## PE O-16:1_18:1

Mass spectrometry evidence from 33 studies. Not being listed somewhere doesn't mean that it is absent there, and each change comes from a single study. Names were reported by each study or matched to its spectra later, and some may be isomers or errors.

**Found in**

  blood serum (Homo sapiens) — 5 studies
  blood plasma (Bos taurus) — 2 studies
  HCT116 cells (Homo sapiens) — 2 studies
  heart (Mus musculus) — 2 studies
  colostrum (Bos taurus) — 1 study
  blood serum (Bos taurus) — 1 study
  CHO-K1 cells (Cricetulus griseus) — 1 study
  kidney marrow (Danio rerio) — 1 study
  colorectal tumor (Homo sapiens) — 1 study
  breast cancer xenograft (Homo sapiens with Mus musculus) — 1 study
  breast cancer xenograft (Homo sapiens with Mus musculus with Gallus gallus) — 1 study
  DLD-1 cells (Homo sapiens) — 1 study
  LIM1215 cells (Homo sapiens) — 1 study
  786-O xenograft tumor (Homo sapiens with Mus musculus) — 1 study
  corpus callosum (Homo sapiens) — 1 study
  PANC-1 cells (Homo sapiens) — 1 study
  SW1990 cells (Homo sapiens) — 1 study
  cecal contents (Mus musculus) — 1 study
  bone marrow-derived osteoclasts (Mus musculus) — 1 study
  skin wound (Mus musculus) — 1 study
  inguinal white adipose tissue (Mus musculus) — 1 study
  subcutaneous adipose tissue (Mus musculus) — 1 study
  CD8-positive T cells (Mus musculus) — 1 study
  kidney (Mus musculus) — 1 study
  brain (Mus musculus) — 1 study
  megakaryocytes (Mus musculus) — 1 study
  backfat (Sus scrofa) — 1 study
  liver (Sus scrofa) — 1 study

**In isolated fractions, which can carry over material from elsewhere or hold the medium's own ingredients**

  brain, synaptic junctions (Mus musculus) — 1 study

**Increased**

  Darapladib vs no inhibitor, both during 5 days of RANKL-induced osteoclast differentiation — osteoclasts differentiated with RANKL from mouse bone marrow-derived macrophages — 1.5-fold (n=5)
  24 h activation vs naive (0 h) — splenic CD8+ T cells from 8-week-old C57BL/6J mice, cultured in vitro — 1.7-fold (n=3)
  48 h activation vs naive (0 h) — splenic CD8+ T cells from 8-week-old C57BL/6J mice, cultured in vitro — 4.9-fold (n=3)
  96 h after activation vs naive (0 h) — splenic CD8+ T cells from 8-week-old C57BL/6J mice, cultured in vitro — 2-fold (n=3)
  Triacsin C vs DMSO vehicle, both 7 days with thrombopoietin — megakaryocytes from bone marrow of C57BL/6J mice — 2.2-fold (n=3)